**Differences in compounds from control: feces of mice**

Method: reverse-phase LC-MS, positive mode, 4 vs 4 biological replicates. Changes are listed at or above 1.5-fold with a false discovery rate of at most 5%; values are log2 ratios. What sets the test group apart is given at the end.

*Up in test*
{"metabolite": "Soyasaponin I", "log2_ratio": "+6.6", "replicates_agreeing": "4/4", "q": 0.001}
{"metabolite": "1-Methylnicotinamide", "log2_ratio": "+6.4", "replicates_agreeing": "4/4", "q": "1e-05"}
{"metabolite": "Glycitein", "log2_ratio": "+3.6", "replicates_agreeing": "4/4", "q": 0.01}
{"metabolite": "CAR 5:0", "log2_ratio": "+3.4", "replicates_agreeing": "4/4", "q": 0.0003}
{"metabolite": "LPC 20:4", "log2_ratio": "+3.3", "replicates_agreeing": "4/4", "q": 0.02}
{"metabolite": "N6,N6,N6-Trimethyllysine", "log2_ratio": "+3.1", "replicates_agreeing": "4/4", "q": 0.002}
{"metabolite": "LPC 22:6", "log2_ratio": "+2.9", "replicates_agreeing": "4/4", "q": 0.02}
{"metabolite": "Daidzein", "log2_ratio": "+2.7", "replicates_agreeing": "4/4", "q": 0.007}
{"metabolite": "LPC 20:3", "log2_ratio": "+2.5", "replicates_agreeing": "4/4", "q": 0.02}
{"metabolite": "LPC 16:1", "log2_ratio": "+2.5", "replicates_agreeing": "4/4", "q": 0.03}
{"metabolite": "LPC 18:2", "log2_ratio": "+2.0", "replicates_agreeing": "4/4", "q": 0.009}
{"metabolite": "LPC 15:0", "log2_ratio": "+1.9", "replicates_agreeing": "4/4", "q": 0.03}
{"metabolite": "LPC 18:1", "log2_ratio": "+1.9", "replicates_agreeing": "4/4", "q": 0.02}
{"metabolite": "gamma-Glu-Phe", "log2_ratio": "+1.7", "replicates_agreeing": "4/4", "q": 0.01}
{"metabolite": "LPE 18:1", "log2_ratio": "+1.6", "replicates_agreeing": "4/4", "q": 0.01}
{"metabolite": "LPC 14:0", "log2_ratio": "+1.5", "replicates_agreeing": "4/4", "q": 0.04}
{"metabolite": "Cytidine", "log2_ratio": "+1.2", "replicates_agreeing": "4/4", "q": 0.03}

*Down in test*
{"metabolite": "N-Acetylneuraminic acid", "log2_ratio": -6.1, "replicates_agreeing": "4/4", "q": "4e-06"}
{"metabolite": "Cholic acid", "log2_ratio": -5.6, "replicates_agreeing": "4/4", "q": "5e-06"}
{"metabolite": "N-Acetylgalactosamine", "log2_ratio": -5.5, "replicates_agreeing": "4/4", "q": "5e-06"}
{"metabolite": "Urobilin", "log2_ratio": -5.1, "replicates_agreeing": "4/4", "q": "9e-05"}
{"metabolite": "Ribose", "log2_ratio": -3.5, "replicates_agreeing": "4/4", "q": 0.003}
{"metabolite": "Tyr-Leu", "log2_ratio": -3.3, "replicates_agreeing": "4/4", "q": 0.0007}
{"metabolite": "Kynurenic acid", "log2_ratio": -2.1, "replicates_agreeing": "4/4", "q": 0.01}
{"metabolite": "Deoxyadenosine", "log2_ratio": -2.0, "replicates_agreeing": "4/4", "q": 0.01}
{"metabolite": "Bilirubin", "log2_ratio": -1.9, "replicates_agreeing": "4/4", "q": 0.02}
{"metabolite": "Protoporphyrin IX", "log2_ratio": -1.9, "replicates_agreeing": "4/4", "q": 0.002}
{"metabolite": "MG 16:0", "log2_ratio": -1.7, "replicates_agreeing": "4/4", "q": 0.002}
{"metabolite": "13-HODE", "log2_ratio": -1.3, "replicates_agreeing": "4/4", "q": 0.02}
{"metabolite": "Phe-Ile", "log2_ratio": -1.3, "replicates_agreeing": "4/4", "q": 0.03}
{"metabolite": "His-Ile", "log2_ratio": -1.1, "replicates_agreeing": "4/4", "q": 0.03}
{"metabolite": "Palmitoylethanolamide", "log2_ratio": -1.0, "replicates_agreeing": "4/4", "q": 0.03}

The comparison: antibiotic treatment vs none, both PRV-infected (2 dpi). Mice given antibiotics to deplete their gut microbiota and then infected with pseudorabies virus are compared with infected mice without antibiotics, using feces collected 2 days after infection. Many fecal metabolites are produced or degraded by gut bacteria, so depletion is expected to reshape the fecal metabolome.

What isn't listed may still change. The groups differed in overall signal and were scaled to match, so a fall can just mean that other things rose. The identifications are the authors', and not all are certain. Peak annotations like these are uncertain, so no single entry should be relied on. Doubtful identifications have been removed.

Soy-derived compounds from the chow, soyasaponin I and the isoflavones glycitein and daidzein, accumulate when bacteria that degrade them are depleted. Urobilin and unconjugated cholic acid, which depend on bacterial reduction of bilirubin and deconjugation of bile acids, fall sharply, while many lysophosphatidylcholines rise.